# Compounds detected in a methanol extract of the herbal formula Kai-Xin-San (negative ion mode)

Kai-Xin-San is a classical Chinese formula traditionally used for forgetfulness. It combines Polygala root, ginseng root and rhizome, the fungal sclerotium Poria and Acorus rhizome in a 1:1:2:1 weight ratio. Powdered batches, made from herbs of different producing regions, were extracted with aqueous methanol and profiled by liquid chromatography–mass spectrometry.

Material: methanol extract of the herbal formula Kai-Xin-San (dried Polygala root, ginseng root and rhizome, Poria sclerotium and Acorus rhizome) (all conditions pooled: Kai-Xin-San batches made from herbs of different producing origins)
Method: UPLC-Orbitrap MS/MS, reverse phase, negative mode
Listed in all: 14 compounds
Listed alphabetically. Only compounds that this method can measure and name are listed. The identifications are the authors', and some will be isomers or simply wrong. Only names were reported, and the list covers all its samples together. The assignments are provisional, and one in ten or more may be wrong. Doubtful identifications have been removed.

1,5-Anhydroglucitol
1,6-Dihydroxy-3,5,7-trimethoxyxanthone
3-Epidehydrotumulosic acid
Ginsenoside Rg1
Malic acid
Mannitol
Pachymic acid
Polygalaxanthone III
Quinic acid
Sibiricose A5
Sibiricose A6
Succinic acid
Sucrose
Tenuifoliose P

Several herbs can be traced in this list. Xanthones, sibiricose sucrose esters and a tenuifoliose oligosaccharide ester point to Polygala, and ginsenoside Rg1 points to ginseng. Lanostane-type triterpene acids such as pachymic acid and 3-epidehydrotumulosic acid are typical of Poria.